## Fecal polar metabolites at 12 versus 6 months in vaginally delivered, non-allergic human infants at risk of allergy

Infants at familial risk of allergy, exclusively breastfed for at least 16 weeks, gave stool samples at 6 and at 12 months of age. Over this half-year most were eating complementary foods, and some stopped breastfeeding or added formula. Feeding practices are pooled within each visit. Polar metabolites were measured by targeted LC-MS in positive ion mode.

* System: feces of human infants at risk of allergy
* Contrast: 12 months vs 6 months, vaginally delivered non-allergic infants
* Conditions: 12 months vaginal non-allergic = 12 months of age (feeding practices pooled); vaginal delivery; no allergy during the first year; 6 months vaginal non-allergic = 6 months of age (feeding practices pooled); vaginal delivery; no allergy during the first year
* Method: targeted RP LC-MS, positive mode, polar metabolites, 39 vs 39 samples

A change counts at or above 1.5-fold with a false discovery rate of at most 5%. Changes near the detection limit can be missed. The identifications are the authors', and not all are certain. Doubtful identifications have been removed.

Of 95 compounds tested, 14 were higher and 17 lower in “12 months vaginal non-allergic” than in “6 months vaginal non-allergic”.

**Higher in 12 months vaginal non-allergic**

| Name | Fold change | Replicates agreeing | q |
| --- | --- | --- | --- |
| 4-Guanidinobutanoic acid | 5.8x | 39/39 | 2e-11 |
| Ferulic acid | 5.1x | 37/39 | 7e-07 |
| gamma-Glu-Gln | 3.6x | 36/39 | 2e-05 |
| 5-Hydroxylysine | 3.5x | 24/32 | 0.006 |
| Indole-3-acetic acid | 3.3x | 31/39 | 0.01 |
| Carnosine | 2.6x | 32/38 | 4e-05 |
| Gly-Pro | 2.5x | 35/39 | 3e-05 |
| 5-Methyluridine | 2x | 30/32 | 5e-05 |
| 4-Pyridoxic acid | 1.9x | 32/39 | 3e-05 |
| Nicotinic acid | 1.9x | 36/39 | 0.003 |
| Methionine sulfoxide | 1.7x | 33/39 | 0.001 |
| Homoarginine | 1.7x | 30/37 | 0.003 |
| Tyrosine | 1.6x | 32/39 | 0.003 |
| Argininosuccinic acid | 1.6x | 23/31 | 0.01 |

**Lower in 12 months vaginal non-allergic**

| Molecule | Fold change | Replicates agreeing | q |
| --- | --- | --- | --- |
| CAR 10:0 | 11x | 30/35 | 2e-05 |
| CAR 8:0 | 8.7x | 14/18 | 0.003 |
| CAR 12:0 | 8x | 32/36 | 3e-05 |
| CAR 16:1 | 7.1x | 29/38 | 2e-05 |
| CAR 6:0 | 6.9x | 16/20 | 0.002 |
| CAR 14:0 | 6.5x | 31/39 | 2e-05 |
| Urea | 5.1x | 11/11 | 0.01 |
| CAR 2:0 | 4.4x | 27/34 | 0.002 |
| CAR 16:0 | 4.1x | 31/39 | 4e-05 |
| N-Acetylneuraminic acid | 2.7x | 32/39 | 3e-05 |
| Adenine | 2.2x | 32/39 | 0.01 |
| Cadaverine | 2.1x | 26/37 | 0.01 |
| gamma-Glu-Ala | 2x | 28/35 | 0.003 |
| CAR 8:1 | 1.9x | 10/13 | 0.05 |
| Proline | 1.9x | 31/39 | 0.003 |
| Choline | 1.9x | 32/39 | 9e-05 |
| Carnitine | 1.7x | 31/39 | 0.007 |

Acylcarnitines of almost every chain length fall by 12 months, most of them several-fold, and free carnitine also declines. N-acetylneuraminic acid, a component of milk oligosaccharides, and urea also decline. On the rising side are 4-guanidinobutanoate, ferulic acid, gamma-glutamylglutamine, 5-hydroxylysine and indole-3-acetic acid. Diet and weaning change alongside age here, so the shifts reflect both.